## Liver metabolites in male ICR mice after tetracycline injection compared with saline

Male ICR mice received tetracycline at 150 mg/kg by intraperitoneal injection daily for three days, or saline as a control, during the last three days of two weeks of water gavage. High doses of tetracycline antibiotics are known to injure the liver, causing fat accumulation and oxidative stress. Liver extracts were profiled by untargeted LC-MS.

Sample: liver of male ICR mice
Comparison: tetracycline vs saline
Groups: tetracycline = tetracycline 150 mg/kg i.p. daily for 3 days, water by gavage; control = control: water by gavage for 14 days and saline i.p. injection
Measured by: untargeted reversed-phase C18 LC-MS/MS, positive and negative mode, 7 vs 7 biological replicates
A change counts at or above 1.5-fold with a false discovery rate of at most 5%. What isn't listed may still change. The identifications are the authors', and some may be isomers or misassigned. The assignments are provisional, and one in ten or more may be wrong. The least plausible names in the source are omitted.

Of 312 compounds compared, 37 were higher and 29 lower in “tetracycline” than in “control”.

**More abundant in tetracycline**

| metabolite | fold | replicates agreeing |
| --- | --- | --- |
| N1-Methyl-4-pyridone-3-carboxamide | 8.7× | 7/7 |
| 1-Methylnicotinamide | 7.3× | 7/7 |
| N1-Methyl-2-pyridone-5-carboxamide | 6.3× | 7/7 |
| Cys-Pro | 3.1× | 7/7 |
| Deoxyuridine | 2.9× | 6/7 |
| Indoxyl sulfate | 2.8× | 7/7 |
| 4-Guanidinobutanoic acid | 2.6× | 7/7 |
| PC 16:0_18:0 | 2.5× | 7/7 |
| Creatinine | 2.5× | 7/7 |
| Asparagine | 2.4× | 7/7 |
| N-Acetylglucosamine | 2.3× | 7/7 |
| Uracil | 2.2× | 7/7 |
| N-Acetylneuraminic acid | 2.1× | 7/7 |
| Cytidine | 2.1× | 7/7 |
| SM 18:1;O2/18:0 | 2.1× | 7/7 |
| Cytosine | 2× | 7/7 |
| SM 18:1;O2/14:0 | 2× | 7/7 |
| Hippuric acid | 2× | 6/7 |
| SM 18:1;O2/20:0 | 2× | 7/7 |
| Cysteine-glutathione disulfide | 1.9× | 7/7 |
| Pro-Leu | 1.9× | 7/7 |
| N-Acetylglucosamine 1-phosphate | 1.9× | 7/7 |
| N-Acetylarginine | 1.9× | 7/7 |
| Phosphoethanolamine | 1.8× | 7/7 |
| Uridine | 1.8× | 7/7 |
| Homoarginine | 1.8× | 7/7 |
| Glutathione disulfide | 1.7× | 7/7 |
| ADMA | 1.7× | 7/7 |
| SM 18:1;O2/18:1 | 1.7× | 7/7 |
| PC O-16:0/18:1 | 1.7× | 7/7 |
| HexCer 18:1;O2/16:0 | 1.7× | 7/7 |
| Pipecolic acid | 1.6× | 7/7 |
| Cer 18:1;O2/16:0 | 1.6× | 7/7 |
| 1-Methylhistidine | 1.6× | 6/7 |
| Glycerophosphoethanolamine | 1.6× | 7/7 |
| PE 18:0_18:2 | 1.5× | 7/7 |
| SM 34:1;O2 | 1.5× | 7/7 |

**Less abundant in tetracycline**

| compound | fold | replicates agreeing |
| --- | --- | --- |
| Adenosine | 4.4× | 7/7 |
| Pantetheine | 3.4× | 7/7 |
| LPI 18:1 | 3.3× | 7/7 |
| LPE 18:1 | 3.2× | 7/7 |
| 3-Ureidoisobutyric acid | 3.1× | 7/7 |
| AMP | 2.8× | 7/7 |
| Glu-Thr | 2.8× | 7/7 |
| UDP-glucose | 2.7× | 6/7 |
| Val-Glu | 2.6× | 7/7 |
| Ala-Thr | 2.6× | 7/7 |
| LPC 18:3 | 2.3× | 6/7 |
| LPC 18:1 | 2.2× | 6/7 |
| LPC 16:1 | 2.1× | 7/7 |
| Xanthosine | 2.1× | 7/7 |
| Tyr-Thr | 2.1× | 6/7 |
| Thr-Phe | 2.1× | 7/7 |
| Gln-Lys | 2.1× | 7/7 |
| UMP | 2× | 7/7 |
| Hexanoylglycine | 2× | 7/7 |
| Ala-Gln | 2× | 6/7 |
| Ser-Lys | 1.9× | 6/7 |
| LPI 18:2 | 1.8× | 7/7 |
| PE 18:1_22:6 | 1.7× | 7/7 |
| FA 20:1 | 1.7× | 7/7 |
| Pyridoxamine 5'-phosphate | 1.6× | 6/7 |
| Thiamine pyrophosphate | 1.6× | 7/7 |
| 5'-Methylthioadenosine | 1.6× | 7/7 |
| FA 22:6 | 1.6× | 6/7 |
| GMP | 1.5× | 7/7 |

The largest increases are in N1-methylnicotinamide and its 2- and 4-pyridone oxidation products, the breakdown products of nicotinamide. Glutathione disulfide and cysteine-glutathione disulfide are modestly raised, which fits a shift towards oxidized thiols. Several sphingomyelins and a ceramide rise, while adenosine, AMP, UMP, UDP-glucose and several unsaturated lysophospholipids fall.